# PC O-38:0

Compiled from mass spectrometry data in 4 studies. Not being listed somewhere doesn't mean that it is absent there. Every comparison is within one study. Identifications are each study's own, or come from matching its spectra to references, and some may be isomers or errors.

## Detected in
- blood serum (Homo sapiens): 1 study
- blood plasma (Macaca fascicularis with Plasmodium knowlesi): 1 study
- bone marrow plasma (Macaca fascicularis with Plasmodium knowlesi): 1 study
- blood plasma (Macaca mulatta with Plasmodium knowlesi): 1 study
- blood plasma (Rattus norvegicus): 1 study

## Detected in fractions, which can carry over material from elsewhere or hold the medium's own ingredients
- bone marrow, blood plasma (Macaca mulatta with Plasmodium knowlesi): 1 study